**Serum metabolites of non-responder versus responder mice in a gastrointestinal cancer immunotherapy model (negative-ion LC-MS)**

The mice come from a model used to confirm links between gut microbes, blood metabolites and resistance to anti-PD-1/PD-L1 therapy in MSI-H/dMMR gastrointestinal cancer. The groups are labelled non-responder and responder, and the study description does not detail how the mice were assigned to them. Serum metabolites were measured by untargeted reverse-phase LC-MS in negative ion mode.

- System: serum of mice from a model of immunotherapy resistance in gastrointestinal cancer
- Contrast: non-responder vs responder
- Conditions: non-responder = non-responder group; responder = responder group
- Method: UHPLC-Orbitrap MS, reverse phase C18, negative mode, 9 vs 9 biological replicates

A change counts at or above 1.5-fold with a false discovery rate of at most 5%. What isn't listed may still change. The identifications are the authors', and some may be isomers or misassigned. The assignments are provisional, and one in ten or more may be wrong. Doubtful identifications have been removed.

Of 119 compounds tested, 3 were higher and none lower in “non-responder” than in “responder”.

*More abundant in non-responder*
- Taurocholic acid | 3×, 9/9 agree, q=0.03
- Glu-Ser | 1.9×, 9/9 agree, q=0.03
- PG 18:1_18:2 | 1.8×, 9/9 agree, q=0.05

Three compounds pass the test, and all are higher in non-responders. Taurocholic acid, a taurine-conjugated primary bile acid, shows the largest difference. Gut bacteria help set the conjugation state of bile acids.